Title: 7-epi-12-Hydroxyjasmonic acid glucoside

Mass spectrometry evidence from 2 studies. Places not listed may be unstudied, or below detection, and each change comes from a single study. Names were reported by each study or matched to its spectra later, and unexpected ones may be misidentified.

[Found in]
leaf (Arabidopsis thaliana); 1 study
leaf (Arabidopsis thaliana with Pseudomonas syringae); 1 study
leaf (Arachis hypogaea); 1 study

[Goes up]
leaves of 5-week-old Arabidopsis thaliana plants (Col-0 background) | P. syringae DC3000 vs mock (72 h), wild type Col-0 | 4.7x (n=4)
leaves of 5-week-old Arabidopsis thaliana plants (Col-0 background) | P. syringae DC3000 vs mock (72 h), med16 mutant | 5.6x (n=4)
leaves of 5-week-old Arabidopsis thaliana plants (Col-0 background) | P. syringae DC3000 vs mock (72 h), med18 mutant | 4.3x (n=4)
leaves of 5-week-old Arabidopsis thaliana plants (Col-0 background) | P. syringae DC3000 vs mock (24 h), med25 mutant | 1.6x (n=4); this study has 3 more such comparisons

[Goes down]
leaves of 5-week-old Arabidopsis thaliana plants (Col-0 background) | med18 mutant vs wild type, both 72 h after P. syringae infection | 1.6x (n=4)